Annotated metabolites in roots of wheat grown in field soils suppressive or conducive to Fusarium crown rot

Bread wheat (cv. Recital) was grown for eight weeks in greenhouse pots filled with eight field soils from France and Switzerland. These soils differ in whether they naturally suppress crown rot, a disease caused by the fungus Fusarium graminearum, and half of the seeds were inoculated with that fungus. Roots were washed free of soil, freeze-dried and extracted with methanol for reverse-phase LC-QTOF mass spectrometry. The annotated compounds were the features that best separated suppressive from conducive soils, and their identities were proposed from MS/MS spectra by database matching.

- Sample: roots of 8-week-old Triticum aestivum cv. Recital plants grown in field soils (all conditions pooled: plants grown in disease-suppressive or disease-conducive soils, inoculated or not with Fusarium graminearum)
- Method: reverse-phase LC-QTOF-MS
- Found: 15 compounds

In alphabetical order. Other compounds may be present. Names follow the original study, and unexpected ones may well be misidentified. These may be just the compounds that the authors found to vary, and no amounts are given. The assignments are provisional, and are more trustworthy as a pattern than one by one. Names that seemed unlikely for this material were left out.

4-Coumaroyl-3-oxoagmatine; Ala-Phe; Blumenin; cis-4-Coumaroyl-3-hydroxyagmatine; Coumaroyl-O-glucosyl-putrescine; Feruloylputrescine; Feruloylquinic acid; Fructosylvaline; HMDBOA-glucoside; N-p-Coumaroylhydroxyputrescine; p-Coumaroylputrescine; Thymidine; trans-4-Coumaroyl-3-hydroxyagmatine; Trihydroxyoctadecadienoic acid; Trihydroxyoctadecenoic acid.

Nearly half of the names are hydroxycinnamic acid amides, with coumaroyl or feruloyl groups linked to putrescine or agmatine. These phenolamides are characteristic defence-related compounds of wheat and barley. HMDBOA-glucoside belongs to the benzoxazinoids, another typical family of cereal root metabolites, and all the identities are putative annotations rather than confirmed structures.